Chlorotic esca-affected versus healthy Vitis vinifera 'Malvasia Fina' leaves: metabolite changes

Esca is a grapevine trunk disease caused by wood-colonizing fungi; affected vines can show tiger-stripe chlorosis in leaves even though the pathogens are mainly in the wood. Chlorotic leaves from esca-affected vines were compared with leaves from healthy vines in the same vineyard using untargeted liquid chromatography–mass spectrometry.

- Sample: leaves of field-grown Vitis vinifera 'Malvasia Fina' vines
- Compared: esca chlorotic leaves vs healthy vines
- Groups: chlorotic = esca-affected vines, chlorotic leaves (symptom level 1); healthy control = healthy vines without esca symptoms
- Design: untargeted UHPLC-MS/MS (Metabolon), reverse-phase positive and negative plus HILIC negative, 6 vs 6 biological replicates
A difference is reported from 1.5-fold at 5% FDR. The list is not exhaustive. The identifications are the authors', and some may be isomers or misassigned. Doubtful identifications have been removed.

Of 329 compounds compared, 26 were higher and 13 lower in “chlorotic” than in “healthy control”.

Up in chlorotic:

| compound | fold | same direction in |
| --- | --- | --- |
| Putrescine | 7.3-fold | 6/6 |
| Thiamine | 4.4-fold | 6/6 |
| Pterostilbene | 3.3-fold | 6/6 |
| N-Acetylputrescine | 3.1-fold | 6/6 |
| Gentisic acid | 3-fold | 6/6 |
| Salicylate glucoside | 2.9-fold | 6/6 |
| Maltose | 2.5-fold | 6/6 |
| N6-Methyllysine | 2.4-fold | 6/6 |
| Gluconic acid | 2.3-fold | 6/6 |
| Glutamine | 2.2-fold | 6/6 |
| PA 16:0_18:2 (tentative) | 2.1-fold | 5/5 |
| Salicylic acid | 2.1-fold | 6/6 |
| 4-Amino-5-hydroxymethyl-2-methylpyrimidine | 1.9-fold | 6/6 |
| Gentisic acid 5-glucoside | 1.8-fold | 6/6 |
| Agmatine | 1.7-fold | 6/6 |
| N1-Acetylspermidine or N8-Acetylspermidine | 1.7-fold | 6/6 |
| Hydroxyproline | 1.7-fold | 6/6 |
| Riboflavin | 1.7-fold | 6/6 |
| Catechin | 1.6-fold | 6/6 |
| Abscisic acid | 1.6-fold | 6/6 |
| N6,N6,N6-Trimethyllysine | 1.6-fold | 6/6 |
| Phosphoethanolamine | 1.6-fold | 6/6 |
| Epicatechin | 1.6-fold | 6/6 |
| Galactosylglycerol | 1.6-fold | 6/6 |
| N2,N2-Dimethylguanosine | 1.5-fold | 6/6 |
| 2'-O-Methylcytidine | 1.5-fold | 6/6 |

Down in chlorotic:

| metabolite | fold | same direction in |
| --- | --- | --- |
| 3-Phosphoglyceric acid | 2.2-fold | 6/6 |
| Xanthine | 2.1-fold | 2/2 |
| Dehydroascorbic acid | 2.1-fold | 5/6 |
| Shikimic acid | 2-fold | 6/6 |
| Rutin | 1.9-fold | 6/6 |
| Pyroglutamine (tentative) | 1.9-fold | 6/6 |
| Pantothenic acid | 1.7-fold | 6/6 |
| Fumaric acid | 1.6-fold | 6/6 |
| Phenyl glucoside | 1.6-fold | 6/6 |
| PG 16:0_18:1 | 1.6-fold | 6/6 |
| Lactic acid | 1.6-fold | 6/6 |
| Quinolinic acid | 1.5-fold | 6/6 |
| N-Acetylglucosamine 6-phosphate | 1.5-fold | 6/6 |

Polyamine metabolism stands out, with putrescine up 7.3-fold alongside N-acetylputrescine and agmatine. Salicylic acid, its glucoside and gentisic acid, compounds associated with plant defence signalling, are also higher. Shikimic acid, rutin and dehydroascorbic acid are among the compounds lower in chlorotic leaves.